Short-chain fatty acids in serum of sham-operated mice

Serum was collected from mice that underwent sham surgery, the controls for a bilateral renal ischemia-reperfusion model of acute kidney injury. Short-chain fatty acids, absorbed from the gut after bacterial fermentation, were measured by targeted GC-MS.

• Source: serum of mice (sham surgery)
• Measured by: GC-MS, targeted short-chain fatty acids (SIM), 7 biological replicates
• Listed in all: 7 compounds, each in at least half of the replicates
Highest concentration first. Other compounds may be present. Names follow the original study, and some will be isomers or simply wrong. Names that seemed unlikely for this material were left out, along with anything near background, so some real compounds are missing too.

{"Rank": 1, "Molecule": "Acetic acid"}
{"Rank": 2, "Molecule": "Propionic acid"}
{"Rank": 3, "Molecule": "Butyric acid"}
{"Rank": 4, "Molecule": "Isobutyric acid"}
{"Rank": 5, "Molecule": "Valeric acid"}
{"Rank": 6, "Molecule": "Caproic acid"}
{"Rank": 7, "Molecule": "Isovaleric acid"}

The liver takes up much of the propionate and butyrate absorbed from the gut before it reaches the general circulation.